PE 40:10

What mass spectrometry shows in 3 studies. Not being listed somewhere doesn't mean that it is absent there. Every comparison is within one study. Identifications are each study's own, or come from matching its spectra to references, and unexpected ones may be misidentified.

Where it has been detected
- copepodite (Calanus helgolandicus with Calanus finmarchicus) | 1 study
- ovary (Mytilus edulis) | 1 study
- testis (Mytilus edulis) | 1 study
- ocean water column (microbial community) | 1 study